# Metabolites detected in honeybee (Apis mellifera) hindguts by positive-mode LC-MS

Worker honeybee (Apis mellifera) hindguts were extracted with methanol–water and profiled by untargeted liquid chromatography–mass spectrometry in positive ion mode. The samples came from bees reared without gut microbiota and from bees taken from normal hives, and the list covers both. The hindgut hosts the bee's core gut bacteria, which help digest pollen, so its chemistry mixes host, microbial and dietary sources.

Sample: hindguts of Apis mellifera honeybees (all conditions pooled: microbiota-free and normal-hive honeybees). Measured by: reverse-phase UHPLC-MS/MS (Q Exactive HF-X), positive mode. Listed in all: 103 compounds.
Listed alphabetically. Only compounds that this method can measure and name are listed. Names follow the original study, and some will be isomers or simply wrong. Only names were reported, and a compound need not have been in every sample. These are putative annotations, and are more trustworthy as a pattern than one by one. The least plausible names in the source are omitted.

1-Methyladenosine; 10-Hydroxy-2E-decenoic acid; 2-Aminoadipic acid; 2-Methylbutyrylcarnitine; 4-Guanidinobutanoic acid; 4-Hydroxyproline; 5'-Methylthioadenosine; ADP-ribose.
Ala-Ala; Ala-Ile; Ala-Leu; Ala-Tyr; Alanine; Caffeic acid; cAMP; CAR 2:0.
CAR 4:0; Carnitine; Cyclo(Phe-Pro); Cytosine; Dopamine; Ferulic acid; gamma-Glu-Glu; gamma-Glu-Leu.
gamma-Glu-Tyr; GDP; Gln-Ile; Glu-Leu; Glutamic acid; Glutathione disulfide; Gly-Leu; Gly-Tyr.
GMP; His-Leu; Hydrocinnamic acid; Hydroxyphenyllactic acid; Ile-Ala; Ile-Arg; Ile-Asp; Ile-Gln.
Ile-Leu; Ile-Lys; Ile-Phe; Ile-Thr; Ile-Trp; Ile-Val; Isocitric acid; Isoleucine.
Kaempferol; Kynurenic acid; Leu-Arg; Leu-Glu; Leu-Lys; Leu-Val; LPC 16:1; LPC 18:1.
LPC 18:3; Lys-Glu; Lys-Ile; Lys-Leu; Lysine; Mannose 6-phosphate; N2,N2-Dimethylguanosine; N2-Methylguanine.
N6,N6,N6-Trimethyllysine; N6-Acetyllysine; NAD+; NMN; Pantothenic acid; Phe-Ile; Phe-Pro; Phosphocholine.
Pipecolic acid; Pro-Pro; Pro-Trp; Pro-Val; Pterin; Pyridoxine; Quercetin; Riboflavin.
Ser-Leu; Ser-Val; Serotonin; Sorbitol; Sucrose; Thr-Ile; Thr-Leu; Thr-Val.
Thymidine; Tricoumaroyl spermidine; Trigonelline; Turanose; Tyr-Pro; Tyramine; UDP-GalNAc; Uracil.
Val-Arg; Val-Leu; Val-Phe; Val-Trp; Val-Val; Xanthine; Xanthurenic acid.

Many short dipeptides were detected, alongside carnitine and short acylcarnitines, lysophosphatidylcholines and the biogenic amines dopamine, serotonin and tyramine. Pollen- and plant-derived compounds such as tricoumaroyl spermidine, quercetin, kaempferol, ferulic acid and trigonelline were also found, together with sucrose and turanose. These are likely to come from food residues within the gut.